## Small molecules in the culture medium of untreated mouse small intestinal epithelial (MSIE) cells

Immortalized mouse small intestinal epithelial cells were grown for two days in RPMI 1640 medium with insulin-transferrin-selenium, penicillin/streptomycin and 5% fetal bovine serum. The spent medium was passed through a 3 kDa filter, and the small-molecule fraction was profiled by untargeted liquid chromatography-tandem mass spectrometry. The profile reflects both the medium's own ingredients and what the cells took up or released.

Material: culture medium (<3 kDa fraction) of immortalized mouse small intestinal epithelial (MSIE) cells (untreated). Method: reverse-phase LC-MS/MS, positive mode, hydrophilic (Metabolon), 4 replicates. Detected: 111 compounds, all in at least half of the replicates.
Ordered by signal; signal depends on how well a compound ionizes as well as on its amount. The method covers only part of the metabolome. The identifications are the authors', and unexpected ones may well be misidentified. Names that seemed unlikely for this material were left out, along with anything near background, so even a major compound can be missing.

metabolite,seen in
Glutamic acid,4/4
Citrulline,4/4
Alanine,4/4
Leucine,4/4
Proline,4/4
Phosphate,4/4
Glutamine,4/4
Ornithine,4/4
Asparagine,4/4
Phenylalanine,4/4
trans-4-Hydroxyproline,4/4
Lysine,4/4
Valine,4/4
Methionine,4/4
Betaine,4/4
Aspartic acid,4/4
Threonine,4/4
Serine,4/4
Choline,4/4
Tyrosine,4/4
Creatine,4/4
Glycerophosphocholine,4/4
Glycine,4/4
Tryptophan,4/4
Phosphocholine,4/4
Creatinine,4/4
Cystine,4/4
Fructoselysine,4/4
Nicotinamide,4/4
1-Methylnicotinamide,4/4
Deoxycytidine,4/4
Cysteine,4/4
Cysteine-glutathione disulfide,4/4
Carnitine,4/4
Uric acid,4/4
Isoleucine,4/4
Pipecolic acid,4/4
CAR 2:0,4/4
Thiamine,4/4
Putrescine,4/4
4-Guanidinobutanoic acid,4/4
3-Amino-2-piperidone,4/4
Urea,4/4
ADMA or SDMA,4/4
beta-Alanine,2/4
1-Pyrroline-5-carboxylic acid,3/4
gamma-Glu-Val,4/4
"N6,N6,N6-Trimethyllysine",4/4
N6-Methyllysine,4/4
Arginine,4/4
Glycerol 3-phosphate,4/4
1-Methylhistidine,4/4
"N6,N6-Dimethyllysine",4/4
Methionine sulfoxide,4/4
CAR 3:0,4/4
Acetylglycine,4/4
N-Acetylserine,4/4
Carnosine,4/4
Guanidoacetic acid,4/4
N-Acetylasparagine,4/4
7-Methylguanine,4/4
5-Aminovaleric acid betaine,4/4
3-Methylhistidine,4/4
Adenine,4/4
Kynurenine,4/4
gamma-Glu-Leu,4/4
Deoxycarnitine,4/4
2'-O-Methylcytidine,4/4
Cystathionine,4/4
Gly-Val,4/4
gamma-Glu-Glu,4/4
N-Acetylglucosamine or N-Acetylgalactosamine,4/4
4-Acetamidobutanoic acid,4/4
2-Hydroxyglutaric acid,4/4
Ala-His,3/4
N-Acetylglutamic acid,3/4
gamma-Glu-Ser,4/4
Homoarginine,4/4
Cytidine,4/4
gamma-Glu-Ile (tentative),4/4
5'-Methylthioadenosine,4/4
Cys-Gly,4/4
gamma-Glu-Met,4/4
5-Methylcytidine,4/4
Imidazoleacetic acid,4/4
1-Methyladenosine,4/4
1-Methylinosine,4/4
N-Acetylmethionine sulfoxide,4/4
N-Acetylneuraminic acid,4/4
gamma-Glu-Thr,4/4
"N2,N2-Dimethylguanosine",4/4
1-Methyl-4-imidazoleacetic acid,4/4
Homocysteine,3/4
gamma-Glu-Lys,4/4
Cytosine,4/4
5-Hydroxylysine,4/4
N-Acetylarginine,4/4
Glutathione disulfide,4/4
Glycerophosphoinositol (tentative),4/4
Galactosylhydroxylysine,4/4
Adenosine,4/4
gamma-Glu-Phe,4/4
AMP,4/4
Argininosuccinic acid,4/4
gamma-Glu-His,4/4
N1-Acetylspermidine or N8-Acetylspermidine,4/4
epsilon-(gamma-Glutamyl)lysine,4/4
3-Methylcytidine,3/4
Hypotaurine,2/4
Imidazolelactic acid,2/4
CMP,2/4

Free amino acids such as glutamate, leucine, proline and glutamine rank highly, together with phosphate; these largely mirror the RPMI formulation and the added serum. Alanine, citrulline, ornithine and betaine also rank highly; none is a standard RPMI ingredient, so the cells or the serum are the likely source. Because this is spent medium, a compound's rank mixes what was supplied with what the cells consumed or secreted.